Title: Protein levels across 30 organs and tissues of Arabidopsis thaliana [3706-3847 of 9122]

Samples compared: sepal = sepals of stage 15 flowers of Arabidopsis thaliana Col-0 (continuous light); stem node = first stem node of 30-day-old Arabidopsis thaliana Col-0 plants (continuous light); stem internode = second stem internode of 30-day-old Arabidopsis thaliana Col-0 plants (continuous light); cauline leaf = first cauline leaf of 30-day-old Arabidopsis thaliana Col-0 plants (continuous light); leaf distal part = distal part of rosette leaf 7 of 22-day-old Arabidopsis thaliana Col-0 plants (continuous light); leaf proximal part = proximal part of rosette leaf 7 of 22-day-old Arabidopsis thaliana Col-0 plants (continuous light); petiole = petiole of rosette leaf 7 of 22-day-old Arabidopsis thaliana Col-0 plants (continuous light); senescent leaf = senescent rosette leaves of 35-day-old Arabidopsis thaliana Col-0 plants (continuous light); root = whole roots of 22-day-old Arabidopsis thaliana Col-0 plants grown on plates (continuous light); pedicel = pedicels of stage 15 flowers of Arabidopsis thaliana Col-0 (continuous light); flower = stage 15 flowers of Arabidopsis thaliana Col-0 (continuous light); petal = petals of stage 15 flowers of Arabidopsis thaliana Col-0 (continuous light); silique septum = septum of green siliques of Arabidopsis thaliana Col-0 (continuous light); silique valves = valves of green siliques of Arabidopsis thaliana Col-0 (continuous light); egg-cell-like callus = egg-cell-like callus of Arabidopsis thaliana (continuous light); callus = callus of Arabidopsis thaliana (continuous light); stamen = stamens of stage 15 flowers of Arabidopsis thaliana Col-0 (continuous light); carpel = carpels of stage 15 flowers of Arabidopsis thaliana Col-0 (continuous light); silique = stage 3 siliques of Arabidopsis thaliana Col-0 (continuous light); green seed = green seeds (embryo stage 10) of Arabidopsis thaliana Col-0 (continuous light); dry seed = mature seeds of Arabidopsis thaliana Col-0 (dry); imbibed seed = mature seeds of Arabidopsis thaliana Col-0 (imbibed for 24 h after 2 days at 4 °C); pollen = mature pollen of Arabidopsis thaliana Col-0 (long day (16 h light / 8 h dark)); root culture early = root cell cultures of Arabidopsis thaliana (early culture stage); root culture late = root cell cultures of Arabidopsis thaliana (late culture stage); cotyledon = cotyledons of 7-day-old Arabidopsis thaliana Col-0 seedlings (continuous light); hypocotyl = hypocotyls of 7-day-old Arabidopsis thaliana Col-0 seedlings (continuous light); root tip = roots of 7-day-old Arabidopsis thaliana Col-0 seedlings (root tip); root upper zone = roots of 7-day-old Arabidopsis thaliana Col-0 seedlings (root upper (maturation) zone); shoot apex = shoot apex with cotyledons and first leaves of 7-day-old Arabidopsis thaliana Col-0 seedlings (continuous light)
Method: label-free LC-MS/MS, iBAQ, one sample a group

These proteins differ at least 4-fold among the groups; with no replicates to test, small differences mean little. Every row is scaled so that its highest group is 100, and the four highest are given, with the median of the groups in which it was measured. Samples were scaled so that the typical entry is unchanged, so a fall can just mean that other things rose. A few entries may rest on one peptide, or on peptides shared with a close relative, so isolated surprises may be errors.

gene	protein name	levels
THI2.1	Thionin-2.1	carpel (100), silique (84), flower (45), stamen (9), median of 11 (<1)
IMDH3	3-isopropylmalate dehydrogenase 3, chloroplastic	cotyledon (100), cauline leaf (97), dry seed (79), egg-cell-like callus (77), median of 30 (43)
AKHSDH2	Bifunctional aspartokinase/homoserine dehydrogenase 2, chloroplastic	dry seed (100), cotyledon (90), root culture late (83), shoot apex (72), median of 30 (18)
ABCF4	ABC transporter F family member 4	pollen (100), root culture early (67), leaf distal part (55), green seed (55), median of 30 (41)
NPG1	Protein NPG1	pollen (100), stamen (14), petal (4), flower (3), median of 29 (<1)
AT5G43960		root upper zone (100), root culture early (93), root tip (85), root (85), median of 30 (46)
ATJ2	Chaperone protein dnaJ 2	pollen (100), root tip (45), root culture early (42), leaf distal part (39), median of 30 (20)
PAP12	Fe(3+)-Zn(2+) purple acid phosphatase 12	senescent leaf (100), silique valves (79), hypocotyl (60), stamen (47), median of 30 (25)
TMN11	Transmembrane 9 superfamily member 11	pollen (100), green seed (71), stem node (64), silique valves (61), median of 30 (36)
CER26	Protein ECERIFERUM 26	green seed (100), cauline leaf (80), leaf proximal part (79), leaf distal part (66), median of 29 (2)
PBP2	PYK10-binding protein 2	callus (100), root (100), root upper zone (84), hypocotyl (65), median of 24 (1)
AED1	Aspartyl protease AED1	senescent leaf (100), leaf proximal part (71), cauline leaf (10), stem node (8), median of 22 (<1)
PRS1	Ribose-phosphate pyrophosphokinase 1, chloroplastic	root culture late (100), root culture early (74), egg-cell-like callus (35), cotyledon (32), median of 30 (9)
PRFB1	Peptide chain release factor PrfB1, chloroplastic	cotyledon (100), leaf proximal part (93), shoot apex (79), leaf distal part (78), median of 30 (9)
At1g27030	2-oxoadipate dioxygenase/decarboxylase	root (100), petiole (86), hypocotyl (44), root upper zone (43), median of 30 (1)
At3g27570	AT3g27570/MMJ24_12	senescent leaf (100), root upper zone (90), green seed (88), silique septum (78), median of 30 (44)
NAA10	N-terminal acetyltransferase A complex catalytic subunit NAA10	egg-cell-like callus (100), pollen (77), root culture late (71), root culture early (70), median of 30 (37)
PANK2	Pantothenate kinase 2	pollen (100), stamen (57), senescent leaf (34), leaf proximal part (30), median of 30 (24)
SEC23E	Protein transport protein SEC23 E	pollen (100), stamen (37), petal (24), root tip (20), median of 30 (11)
LCR10	Defensin-like protein 144	pollen (100), stamen (19), flower (6), carpel (2), median of 5 (6)
CSLD4	Cellulose synthase-like protein D4	pollen (100), stamen (16), flower (3), petal (2), median of 22 (<1)
At5g18970	(thale cress) hypothetical protein	silique septum (100), stem internode (75), stem node (69), root (63), median of 26 (22)
EP3	Endochitinase EP3	silique septum (100), root upper zone (46), imbibed seed (37), senescent leaf (32), median of 30 (6)
EB1B	Microtubule-associated protein RP/EB family member 1B	pollen (100), stem internode (30), stamen (9), green seed (6), median of 27 (2)
MSRB3	Peptide methionine sulfoxide reductase B3	senescent leaf (100), pollen (35), silique valves (30), silique septum (30), median of 30 (14)
At2g16660	(thale cress) hypothetical protein	silique septum (100), silique valves (75), cauline leaf (52), leaf distal part (36), median of 29 (3)
At1g13830	Carbohydrate-binding X8 domain superfamily protein	silique septum (100), senescent leaf (82), stem node (45), root upper zone (41), median of 23 (5)
AK3	Aspartokinase 3, chloroplastic	silique septum (100), petiole (15), cauline leaf (14), hypocotyl (14), median of 27 (<1)
VAMP713	Vesicle-associated membrane protein 713	cauline leaf (100), silique valves (93), root culture early (85), stem internode (80), median of 30 (44)
CUTA	Protein CutA, chloroplastic	dry seed (100), imbibed seed (42), pollen (31), root culture late (22), median of 30 (9)
At5g61970	Signal recognition particle subunit SRP68	pollen (100), dry seed (61), imbibed seed (50), leaf distal part (44), median of 30 (23)
MDAR4	Monodehydroascorbate reductase 4, peroxisomal	cotyledon (100), silique valves (99), cauline leaf (86), sepal (76), median of 30 (29)
ENODL4	Early nodulin-like protein 4	green seed (100), imbibed seed (6), silique valves (6), dry seed (5), median of 18 (<1)
TIM10	Mitochondrial import inner membrane translocase subunit TIM10	pollen (100), dry seed (100), callus (46), silique septum (44), median of 30 (24)
ALA6	Phospholipid-transporting ATPase 6	pollen (100), stamen (14), stem internode (3), flower (3), median of 30 (<1)
At4g40020	Myosin heavy chain-related protein	pollen (100), stamen (18), flower (3), carpel (3), median of 27 (<1)
CLPP3	ATP-dependent Clp protease proteolytic subunit 3, chloroplastic	cotyledon (100), cauline leaf (81), leaf distal part (69), leaf proximal part (61), median of 30 (27)
AP4M	AP-4 complex subunit mu	imbibed seed (100), green seed (70), pollen (60), stem internode (55), median of 30 (38)
UGT79B6	UDP-glycosyltransferase 79B6	dry seed (100), pollen (46), stamen (7), flower (<1), median of 19 (<1)
At5g04000	Uncharacterized protein F8F6_210	dry seed (100), imbibed seed (41), green seed (7), root (4), median of 17 (<1)
At5g52320	CYP96A4	petiole (100), pedicel (51), leaf proximal part (48), leaf distal part (45), median of 28 (3)
SAP130A		egg-cell-like callus (100), root culture early (95), root culture late (89), callus (83), median of 30 (49)
FLK	Flowering locus K homology domain	callus (100), root culture early (86), silique septum (85), imbibed seed (83), median of 30 (52)
At1g16210	Coiled-coil domain-containing protein	pollen (100), dry seed (99), green seed (54), imbibed seed (45), median of 30 (10)
QPT	Nicotinate-nucleotide pyrophosphorylase [carboxylating], chloroplastic	callus (100), root upper zone (94), silique septum (76), leaf proximal part (61), median of 30 (38)
BASS2	Sodium/pyruvate cotransporter BASS2, chloroplastic	sepal (100), stem internode (88), silique valves (78), pedicel (76), median of 30 (42)
At3g21400	Dynein beta chain, ciliary protein	dry seed (100), pollen (97), imbibed seed (76), root culture late (71), median of 30 (22)
SNX1	Sorting nexin 1	dry seed (100), imbibed seed (67), pollen (40), green seed (39), median of 30 (24)
SMB		carpel (100), flower (72), silique (61), egg-cell-like callus (59), median of 30 (41)
At1g03350	BSD domain-containing protein	pollen (100), root tip (31), stem internode (31), cotyledon (31), median of 30 (16)
At2g37990	Ribosome biogenesis regulatory protein homolog	root culture early (100), root culture late (59), root upper zone (46), root tip (35), median of 30 (6)
At4g38690	(thale cress) hypothetical protein	sepal (100), silique valves (80), cotyledon (67), petal (53), median of 30 (21)
At2g36835	(thale cress) hypothetical protein	cotyledon (100), leaf proximal part (75), shoot apex (70), leaf distal part (68), median of 30 (29)
At5g06360	Ribosome biogenesis protein NSA2 homolog	root culture early (100), root culture late (67), root tip (37), root upper zone (26), median of 30 (5)
IPS3	Probable inositol 3-phosphate synthase isozyme 3	hypocotyl (100), root (44), petiole (44), cotyledon (40), median of 30 (6)
CYP22	Peptidyl-prolyl cis-trans isomerase CYP22	root culture early (100), egg-cell-like callus (91), callus (70), carpel (68), median of 30 (42)
AAE5	Probable acyl-activating enzyme 5, peroxisomal	imbibed seed (100), silique valves (71), green seed (68), dry seed (59), median of 30 (19)
PDLP6	Plasmodesmata-located protein 6	silique septum (100), silique valves (42), stamen (4), sepal (4), median of 22 (1)
UBC7	Ubiquitin-conjugating enzyme E2 7	pollen (100), egg-cell-like callus (52), petiole (45), cotyledon (40), median of 30 (21)
HIR1	Hypersensitive-induced response protein 1	imbibed seed (100), dry seed (94), silique septum (85), silique (84), median of 30 (39)
At1g23440	(thale cress) hypothetical protein	silique valves (100), root tip (93), silique septum (92), root upper zone (86), median of 30 (38)
At1g77670	At1g77670	callus (100), pollen (98), green seed (85), stamen (84), median of 30 (42)
At4g38225	Glycerol kinase	cotyledon (100), cauline leaf (63), leaf proximal part (61), leaf distal part (58), median of 30 (6)
AGO1	Protein argonaute 1	imbibed seed (100), callus (81), green seed (75), carpel (67), median of 30 (37)
LAC11	Laccase-11	silique septum (100), stem internode (38), stamen (27), stem node (26), median of 29 (8)
At3g51250	Senescence/dehydration-associated protein At3g51250	pollen (100), stamen (25), petal (18), stem node (16), median of 30 (9)
GLCNAC1PUT1	UDP-N-acetylglucosamine diphosphorylase 1	stem internode (100), pollen (94), stem node (81), root (51), median of 30 (23)
LSM6A	Sm-like protein LSM6A	root culture early (100), root culture late (78), root upper zone (76), egg-cell-like callus (73), median of 30 (26)
AT3G05000		pollen (100), imbibed seed (68), stamen (55), pedicel (53), median of 30 (33)
SGPP	Haloacid dehalogenase-like hydrolase domain-containing protein Sgpp	pollen (100), sepal (85), egg-cell-like callus (71), silique septum (69), median of 30 (19)
ABCB9	ABC transporter B family member 9	pollen (100), stamen (16), flower (4), silique (3), median of 30 (<1)
AT4G16060		silique valves (100), cauline leaf (93), senescent leaf (71), petal (60), median of 30 (41)
At5g64820	Transmembrane protein	pollen (100), stamen (6), senescent leaf (5), dry seed (<1), median of 11 (<1)
At3g60810	(thale cress) hypothetical protein	silique valves (100), cauline leaf (92), senescent leaf (78), green seed (64), median of 30 (22)
At1g19880	Regulator of chromosome condensation (RCC1) family protein	root culture early (100), callus (68), egg-cell-like callus (58), root culture late (56), median of 30 (20)
At1g04430	Probable methyltransferase PMT8	pollen (100), petiole (75), leaf distal part (65), pedicel (60), median of 30 (26)
CML28	Probable calcium-binding protein CML28	pollen (100), stamen (44), flower (15), sepal (11), median of 10 (1)
At5g49555	Pyridine nucleotide-disulfide oxidoreductase domain-containing protein 2	imbibed seed (100), dry seed (89), green seed (69), cauline leaf (64), median of 30 (35)
At3g30841	Metalloenzyme domain-containing protein	imbibed seed (100), pollen (83), dry seed (61), green seed (48), median of 30 (21)
At1g11170	Lysine ketoglutarate reductase trans-splicing-like protein (DUF707)	green seed (100), pollen (13), silique septum (8), imbibed seed (7), median of 29 (1)
LACS2	Long chain acyl-CoA synthetase 2	petal (100), green seed (55), silique (54), pedicel (47), median of 30 (10)
GYRBM	DNA gyrase subunit B, mitochondrial	leaf distal part (100), egg-cell-like callus (99), root culture early (91), cotyledon (81), median of 30 (25)
AT4G36420		sepal (100), cotyledon (19), shoot apex (7), senescent leaf (6), median of 25 (<1)
At3g02880	Probable inactive receptor kinase At3g02880	silique valves (100), egg-cell-like callus (81), silique septum (67), stem node (63), median of 30 (37)
NRPB5A	DNA-directed RNA polymerases II and IV subunit 5A	egg-cell-like callus (100), root culture early (95), root culture late (87), callus (86), median of 30 (24)
At3g20890	RNA-binding (RRM/RBD/RNP motifs) family protein	cauline leaf (100), shoot apex (46), root culture early (4), egg-cell-like callus (3), median of 30 (1)
At1g55450	S-adenosyl-L-methionine-dependent methyltransferases superfamily protein	leaf proximal part (100), leaf distal part (80), cauline leaf (74), petiole (60), median of 30 (9)
APY5	Probable apyrase 5	leaf distal part (100), petiole (94), cauline leaf (50), leaf proximal part (18), median of 29 (<1)
At5g62140	Uncharacterized protein At5g62140	cotyledon (100), cauline leaf (74), leaf proximal part (44), leaf distal part (41), median of 29 (7)
At2g38840	Putative guanylate binding protein	pollen (100), stamen (18), root tip (17), flower (13), median of 30 (9)
WNK6	Probable serine/threonine-protein kinase WNK6	pollen (100), stamen (14), green seed (7), imbibed seed (5), median of 29 (2)
TPLATE	Protein TPLATE	leaf distal part (100), stamen (83), stem internode (79), sepal (63), median of 30 (31)
At2g02400	NAD(P)-binding Rossmann-fold superfamily protein	pollen (100), callus (58), petal (53), stamen (52), median of 30 (28)
SBE2.1	1,4-alpha-glucan-branching enzyme 2-1, chloroplastic/amyloplastic	cotyledon (100), pollen (65), cauline leaf (61), shoot apex (49), median of 30 (22)
CIP1	COP1-interactive protein 1	silique valves (100), cotyledon (89), senescent leaf (86), leaf distal part (60), median of 30 (23)
JAL32	Jacalin-related lectin 32	root tip (100), root upper zone (37), callus (24), root (18), median of 18 (<1)
At1g43190	Polypyrimidine tract-binding protein homolog 3	pollen (100), root culture early (80), dry seed (71), egg-cell-like callus (64), median of 30 (47)
CXE18	Probable carboxylesterase 18	carpel (100), green seed (99), egg-cell-like callus (83), flower (73), median of 28 (10)
HIPL2	HIPL2 protein	leaf proximal part (100), leaf distal part (98), root upper zone (49), root (47), median of 30 (8)
At3g48410	Alpha/beta-Hydrolases superfamily protein	green seed (100), imbibed seed (91), dry seed (76), callus (52), median of 30 (7)
AT5G05520		pollen (100), egg-cell-like callus (91), silique septum (60), callus (53), median of 30 (27)
AT4G15650		pollen (100), stamen (12), flower (2), petal (<1), median of 9 (<1)
At1g10310	NADPH-dependent pterin aldehyde reductase	imbibed seed (100), dry seed (87), cotyledon (43), cauline leaf (43), median of 30 (24)
At2g31410	Coiled-coil domain-containing protein 86	root culture early (100), root culture late (48), root tip (39), root upper zone (32), median of 29 (9)
U2AF35A	Splicing factor U2af small subunit A	carpel (100), root culture early (90), root upper zone (83), root culture late (81), median of 30 (51)
STN8	Serine/threonine-protein kinase STN8, chloroplastic	cauline leaf (100), cotyledon (94), leaf distal part (51), shoot apex (51), median of 30 (7)
CHLG	Chlorophyll synthase, chloroplastic	leaf proximal part (100), cotyledon (91), leaf distal part (64), cauline leaf (47), median of 29 (9)
At3g18270	Dipeptide epimerase	pollen (100), imbibed seed (61), dry seed (55), callus (45), median of 30 (10)
MBD11	Methyl-CpG-binding domain-containing protein 11	dry seed (100), imbibed seed (91), green seed (70), silique (49), median of 30 (28)
CYP97A3	Protein LUTEIN DEFICIENT 5, chloroplastic	cotyledon (100), shoot apex (59), leaf distal part (55), leaf proximal part (36), median of 30 (8)
RPL10AC	Large ribosomal subunit protein uL1x	pollen (100), stamen (34), leaf proximal part (27), pedicel (26), median of 30 (17)
CER1	Very-long-chain aldehyde decarbonylase CER1	pedicel (100), petal (58), silique (58), carpel (46), median of 29 (<1)
At3g01850	Ribulose-phosphate 3-epimerase	imbibed seed (100), dry seed (84), green seed (40), senescent leaf (35), median of 30 (20)
COAD	Phosphopantetheine adenylyltransferase	dry seed (100), imbibed seed (36), leaf distal part (20), root culture late (19), median of 30 (11)
At5g46900	(thale cress) hypothetical protein	root tip (100), root upper zone (50), root (37), silique (<1)
SYP132	Syntaxin-132	egg-cell-like callus (100), stem internode (97), pollen (95), silique valves (79), median of 30 (38)
SMT3	24-methylenesterol C-methyltransferase 3	root tip (100), root upper zone (37), green seed (32), root (31), median of 30 (9)
At3g46280	Uncharacterized protein At3g46280	root tip (100), root upper zone (52), root (19), egg-cell-like callus (8), median of 24 (<1)
At5g35180	ENHANCED DISEASE RESISTANCE protein (DUF1336)	pollen (100), stamen (61), petal (52), hypocotyl (28), median of 30 (16)
RPS19	Small ribosomal subunit protein uS19m	root tip (100), root culture early (83), root upper zone (69), root (58), median of 30 (21)
RAB18	Dehydrin Rab18	imbibed seed (100), dry seed (9)
MSR2	Protein MANNAN SYNTHESIS-RELATED 2	root culture early (100), pollen (69), root culture late (64), green seed (62), median of 30 (28)
AT4G17100		stem internode (100), petiole (100), cotyledon (92), pollen (82), median of 30 (55)
IQM6	IQ domain-containing protein IQM6	pollen (100), stamen (11), cotyledon (4), flower (1), median of 22 (<1)
AT5G62720		cotyledon (100), cauline leaf (36), root upper zone (25), silique valves (23), median of 29 (6)
PV42B	SNF1-related protein kinase regulatory subunit gamma-like PV42b	sepal (100), dry seed (11), imbibed seed (9), green seed (2), median of 6 (2)
At5g50030	(thale cress) hypothetical protein	pollen (100), stamen (9), carpel (7), flower (3), median of 11 (2)
NLP2	Deaminated glutathione amidase, chloroplastic/cytosolic	egg-cell-like callus (100), senescent leaf (90), silique septum (69), imbibed seed (63), median of 30 (22)
RBP47B	Polyadenylate-binding protein RBP47B	pollen (100), root culture early (98), root upper zone (96), root tip (69), median of 30 (16)
At5g62930	GDSL esterase/lipase At5g62930	pollen (100), stem node (53), flower (50), stamen (50), median of 30 (36)
DOF2.4	Dof zinc finger protein DOF2.4	silique valves (100), sepal (75), pedicel (58), silique septum (46), median of 17 (11)
At1g35537	Defensin-like protein 32	cauline leaf (100), petal (78), leaf proximal part (47), pedicel (44), median of 12 (19)
MDAR3	Monodehydroascorbate reductase 3	root tip (100), senescent leaf (84), root upper zone (82), root (77), median of 30 (1)
At1g21350	At1g21350	cotyledon (100), cauline leaf (90), imbibed seed (75), silique valves (74), median of 30 (13)
At1g30300	(thale cress) hypothetical protein	pollen (100), petal (47), silique (28), stamen (27), median of 30 (6)
At5g02720	Valine-tRNA ligase	pollen (100), stamen (7), flower (1), petal (1), median of 9 (<1)
AT3G08600		silique septum (100), silique valves (69), dry seed (50), senescent leaf (49), median of 30 (23)
At1g29850	Uncharacterized protein	pedicel (100), dry seed (95), carpel (71), root culture late (54), median of 30 (22)
TPR4		cauline leaf (100), leaf proximal part (95), leaf distal part (92), cotyledon (89), median of 30 (15)
TIM22-2	Chloroplastic import inner membrane translocase subunit TIM22-2	leaf proximal part (100), silique septum (50), pedicel (44), cauline leaf (36), median of 30 (16)
ABC1K1	Protein ACTIVITY OF BC1 COMPLEX KINASE 1, chloroplastic	silique valves (100), senescent leaf (98), cotyledon (92), leaf proximal part (68), median of 29 (17)
ndhN	NAD(P)H-quinone oxidoreductase subunit N, chloroplastic	leaf proximal part (100), cotyledon (96), cauline leaf (90), leaf distal part (84), median of 21 (13)